Title: TG 18:0_34:0

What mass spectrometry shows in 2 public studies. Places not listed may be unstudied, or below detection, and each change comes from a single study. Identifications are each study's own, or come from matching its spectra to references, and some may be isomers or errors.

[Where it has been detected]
  N/TERT-1 cells (Homo sapiens)	1 study
  EO771 cells (Mus musculus)	1 study

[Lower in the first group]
  palmitoleic acid (5 µM, 2 days) vs DMSO — mouse EO771 breast cancer cells — 4x (n=3)